== Pro-Hyp ==

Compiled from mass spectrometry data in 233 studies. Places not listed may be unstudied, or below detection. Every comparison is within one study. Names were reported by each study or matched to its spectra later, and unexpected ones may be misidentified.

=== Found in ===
blood serum (Mus musculus)	26 studies
blood plasma (Homo sapiens)	21 studies
blood serum (Homo sapiens)	19 studies
feces (Mus musculus)	19 studies
liver (Mus musculus)	14 studies
feces (Homo sapiens)	13 studies
urine (Homo sapiens)	9 studies
blood serum (Rattus norvegicus)	9 studies
cecal contents (Mus musculus)	5 studies
blood plasma (Mus musculus)	5 studies
blood serum (Bos taurus)	4 studies
heart (Mus musculus)	3 studies
blood serum (Ovis aries)	3 studies
blood plasma (Rattus norvegicus)	3 studies
blood plasma (Bos taurus)	2 studies
rumen fluid (Bos taurus)	2 studies
blood serum (Capra hircus)	2 studies
liver (Eleutheronema tetradactylum)	2 studies
blood serum (Gallus gallus)	2 studies
breast milk (Homo sapiens)	2 studies
intestinal contents (Larimichthys crocea)	2 studies
colon contents (Mus musculus)	2 studies
liver (Oncorhynchus mykiss)	2 studies
longissimus dorsi muscle (Ovis aries)	2 studies
blood plasma (Sus scrofa)	2 studies
feces (Sus scrofa)	2 studies
intestinal contents (Acrossocheilus fasciatus)	1 study
coelomic fluid (Azumapecten farreri)	1 study
milk (Bos grunniens)	1 study
liver (Bos taurus)	1 study
rumen epithelium (Bos taurus)	1 study
rectal contents (Bos taurus)	1 study
jejunal contents (Bos taurus)	1 study
milk (Bos taurus)	1 study
milk (Bubalus bubalis)	1 study
milk (Camelus bactrianus)	1 study
ovary (Canis lupus familiaris)	1 study
blood plasma (Capra hircus)	1 study
milk (Capra hircus)	1 study
ovary (Capra hircus)	1 study
uterus (Capra hircus)	1 study
antler tip mesenchyme (Cervus nippon)	1 study
hindgut (Cyprinus carpio)	1 study
hindgut (Cyprinus carpio with Aeromonas hydrophila)	1 study
intestinal contents (Cyprinus carpio)	1 study
larva (Danio rerio)	1 study
intestine (Eleutheronema tetradactylum)	1 study
epidermis (Epinephelus fuscoguttatus x Epinephelus lanceolatus)	1 study
milk (Equus asinus)	1 study
milk (Equus caballus)	1 study
blood serum (Felis catus)	1 study
feces (Felis catus)	1 study
blood plasma (Gallus gallus)	1 study
cecal contents (Gallus gallus)	1 study
subcutaneous adipose tissue (Gallus gallus domesticus)	1 study
HEK293 cells (Homo sapiens)	1 study
liver (Homo sapiens)	1 study
bronchoalveolar lavage fluid (Homo sapiens with Mycoplasma pneumoniae)	1 study
vagina (Homo sapiens)	1 study
colostrum (Homo sapiens)	1 study
diabetic foot ulcer (Homo sapiens with Staphylococcus aureus)	1 study
colon (Homo sapiens)	1 study
left atrial appendage (Homo sapiens)	1 study
synovial fluid (Homo sapiens)	1 study
tear fluid (Homo sapiens)	1 study
A549 cells (Homo sapiens)	1 study
A549 cells (Homo sapiens with Alphainfluenzavirus influenzae)	1 study
corneal epithelial cells (Homo sapiens with Panax notoginseng)	1 study
Ramos cells (Homo sapiens)	1 study
skin (Homo sapiens)	1 study
patient-derived xenograft tumor (Homo sapiens with Mus musculus)	1 study
breast tumor (Homo sapiens)	1 study
meconium (Homo sapiens)	1 study
uterine fluid (Homo sapiens)	1 study
MCF-7 cells (Homo sapiens)	1 study
milk (Homo sapiens)	1 study
pancreas (Homo sapiens)	1 study
Panc 10.05 cells (Homo sapiens)	1 study
ISE6 cells (Ixodes scapularis)	1 study
ISE6 cells (Ixodes scapularis with Anaplasma phagocytophilum)	1 study
ISE6 cells (Ixodes scapularis with Borrelia burgdorferi)	1 study
ISE6 cells (Ixodes scapularis with Rickettsia buchneri)	1 study
feces (Manis javanica with Manis pentadactyla)	1 study
intestinal contents (Micropterus salmoides)	1 study
chondrocytes (Mus musculus)	1 study
duodenal contents (Mus musculus)	1 study
jejunal contents (Mus musculus)	1 study
ileal contents (Mus musculus)	1 study
heart left ventricle (Mus musculus)	1 study
feces (Mus musculus with Rhizopus microsporus)	1 study
hepatocellular carcinoma (Mus musculus)	1 study
4T1 tumor (Mus musculus)	1 study
intestine (Mus musculus)	1 study
lung (Mus musculus)	1 study
colonic contents (Mus musculus)	1 study
gut contents (Mus musculus)	1 study
intestinal contents (Mus musculus)	1 study
intestinal contents (Mus musculus with Escherichia coli)	1 study
stomach (Mus musculus)	1 study
kidney (Mus musculus)	1 study
NIH-3T3 cells (Mus musculus)	1 study
epididymal white adipose tissue (Mus musculus)	1 study
visceral white adipose tissue (Mus musculus)	1 study
embryonic stem cells (Mus musculus)	1 study
prostate (Mus musculus)	1 study
placenta (Mus musculus)	1 study
fetal serum (Mus musculus)	1 study
embryonic fibroblasts (Mus musculus)	1 study
brain (Mus musculus)	1 study
milk (Ovis aries)	1 study
feces (Panthera tigris altaica)	1 study
liver (Rattus norvegicus)	1 study
colon (Rattus norvegicus)	1 study
urine (Rattus norvegicus)	1 study
cecal contents (Rattus norvegicus)	1 study
feces (Rhinolophus ferrumequinum)	1 study
intestine (Seriola dumerili)	1 study
intestinal contents (Siniperca chuatsi)	1 study
blood serum (Sus scrofa)	1 study
cecal content (Sus scrofa)	1 study
cervix (Sus scrofa)	1 study
endometrium (Sus scrofa)	1 study
placenta (Sus scrofa)	1 study
heart (Sus scrofa)	1 study
milk (Sus scrofa)	1 study

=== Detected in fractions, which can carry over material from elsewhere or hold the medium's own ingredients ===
cultured cells, culture medium (Akkermansia muciniphila)	1 study
duodenum, mucus (Camelus bactrianus)	1 study
jejunum, mucus (Camelus bactrianus)	1 study
ileum, mucus (Camelus bactrianus)	1 study
gastric cancer organoids, culture medium (Homo sapiens)	1 study
HCE-T cells, culture medium (Homo sapiens)	1 study
cultured cells, culture medium (Lacticaseibacillus rhamnosus)	1 study

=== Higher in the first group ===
monocrotaline-induced PAH vs solvent control [blood plasma of rats]: 1.5x (n=6)
transplant recipients without GVHD (day 90) vs healthy sibling donors [human EDTA blood plasma from adults in HLA-identical sibling stem cell transplant pairs]: 2.1x (n=30)
transplant recipients at acute GVHD onset vs healthy sibling donors [human EDTA blood plasma from adults in HLA-identical sibling stem cell transplant pairs]: 1.9x (n=26)
carbapenem-susceptible K. pneumoniae sepsis vs culture-negative sepsis [serum of adult sepsis patients]: 1.9x (n=15)
right-sided tubular adenocarcinoma vs normal right colon [right colon tissue from colorectal cancer patients]: 3.2x (n=10)
blue-light exposure vs control [human corneal epithelial cells]: 12x (n=6)
uric acid (6400 µmol/L, 48 h) vs MRS medium alone [conditioned MRS medium of Lacticaseibacillus rhamnosus M2b cultures]: 2.4x (n=6)
Sphingomonas paucimobilis-conditioned vs uninoculated LB medium [LB broth culture supernatant for Sphingomonas paucimobilis]: 3.1x (n=3)
cefoperazone in drinking water vs clean water [feces of mice]: 5.5x (n=5)
post-cholecystectomy diarrhea vs healthy [human stool]: 1.9x (n=17)
postnatal day 3 vs embryonic day 18 [lenses of wild-type C57BL/6J mice]: 2.7x (n=4)
PDAC tumor vs non-tumor pancreatic tissue [pancreatic tissue from patients with pancreatic ductal adenocarcinoma]: 2.5x (n=33)
acute wound edge day 7 vs day 1 [skin biopsies from the lower leg of older human adults]: 1.5x (n=13)
chronic venous ulcer edge vs unwounded skin [skin biopsies from the lower leg of older human adults]: 3.2x (n=9)

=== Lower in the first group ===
Wumei Wan 17 g/kg (10 weeks) vs water, ApcMin/+ on a high-fat diet [blood serum of male mice on a 60% high-fat diet]: 3x (n=6)
LPS+OVA airway inflammation vs PBS control, females [caecal contents of juvenile BALB/c mice]: 2x (n=5)
high-fat diet vs control diet [feces of mice]: 2.6x (n=3)
alimentary small cell lymphoma vs healthy [feces of pet cats]: 3.3x (n=11)
low-dose etomidate vs control [right hepatic lobe of mice]: 1.8x (n=5)
postnatal day 56 vs postnatal day 21, vehicle-treated [liver of C57BL/6 mice]: 2.4x (n=6)
chronic kidney disease vs healthy [human urine]: 2.3x (n=9)